Cytosolic central carbon metabolites after TFAM knockdown in human SNU-368 hepatocellular carcinoma cells

TFAM (mitochondrial transcription factor A) is needed to transcribe and maintain mitochondrial DNA, which encodes core subunits of the respiratory chain, so its loss impairs oxidative phosphorylation. SNU-368 liver cancer cells with TFAM knocked down were compared with cells carrying a control construct. Cytosolic fractions were obtained by differential centrifugation, and a targeted LC-MS/MS panel measured glycolytic, pentose phosphate and TCA cycle metabolites as well as nucleotides and redox cofactors.

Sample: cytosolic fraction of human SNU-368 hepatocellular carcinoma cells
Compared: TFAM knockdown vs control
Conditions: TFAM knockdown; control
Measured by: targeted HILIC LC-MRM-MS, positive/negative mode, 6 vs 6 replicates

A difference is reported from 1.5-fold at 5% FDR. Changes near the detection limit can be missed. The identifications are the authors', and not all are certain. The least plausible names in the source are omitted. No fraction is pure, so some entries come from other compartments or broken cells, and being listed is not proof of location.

Of 21 compounds tested, 9 were higher and 4 lower in “TFAM knockdown” than in “control”.

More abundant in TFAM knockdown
molecule,fold,same_direction_in,q
Ribose 5-phosphate,24-fold,6/6,6e-13
Fructose 6-phosphate,5-fold,6/6,2e-07
Glucose 6-phosphate,3.3-fold,6/6,2e-08
Acetyl-CoA,2.6-fold,6/6,0.001
UDP-glucose,2.5-fold,6/6,2e-08
NADPH,2-fold,6/6,0.0005
NADP+,2-fold,6/6,2e-06
Citric acid,1.8-fold,6/6,0.0002
6-Phosphogluconic acid,1.6-fold,6/6,0.0001

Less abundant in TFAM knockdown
name,fold,same_direction_in,q
GDP,26-fold,6/6,5e-07
AMP,7.7-fold,6/6,7e-08
ATP,6.9-fold,6/6,5e-05
NADH,2.3-fold,6/6,3e-09

In the knockdown cytosol, intermediates of upper glycolysis and the pentose phosphate pathway rise: ribose 5-phosphate about 24-fold, fructose 6-phosphate 5-fold, glucose 6-phosphate 3.3-fold and 6-phosphogluconate 1.6-fold, with NADPH and NADP+ each about doubled. Acetyl-CoA and citrate are also higher, which would suit more citrate being exported from mitochondria for lipid synthesis. GDP, AMP, ATP and NADH fall. The comparison involves a single knockdown line against a single control line, so effects of the construct itself cannot be excluded.